Dissolved metabolites released by the octocoral Plexaura homomalla into filtered Caribbean seawater (targeted, negative mode)

Colonies of the sea rod Plexaura homomalla, a Caribbean octocoral, were incubated for 8 hours in illuminated tanks of 0.2 µm-filtered offshore seawater. The water was compared with filtered seawater held in the same way without any organism. Dissolved metabolites were concentrated by solid-phase extraction and quantified by targeted LC-MS/MS.

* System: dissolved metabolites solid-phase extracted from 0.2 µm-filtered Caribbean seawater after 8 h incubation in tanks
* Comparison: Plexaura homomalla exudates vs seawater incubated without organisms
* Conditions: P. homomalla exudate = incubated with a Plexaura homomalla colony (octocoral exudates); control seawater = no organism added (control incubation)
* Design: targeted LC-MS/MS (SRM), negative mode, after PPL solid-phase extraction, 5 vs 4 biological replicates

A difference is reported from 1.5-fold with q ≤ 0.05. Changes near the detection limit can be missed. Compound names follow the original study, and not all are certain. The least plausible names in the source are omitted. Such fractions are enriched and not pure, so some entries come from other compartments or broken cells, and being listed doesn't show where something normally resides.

Of 15 compounds compared, 1 was higher and none lower in “P. homomalla exudate” than in “control seawater”.

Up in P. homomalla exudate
* Pantothenic acid; 2.7-fold, 5/5 agree

Pantothenic acid (vitamin B5) was clearly higher around this octocoral. The rise was larger still in water around some other corals, which suggests that release of this vitamin is widespread among reef benthos.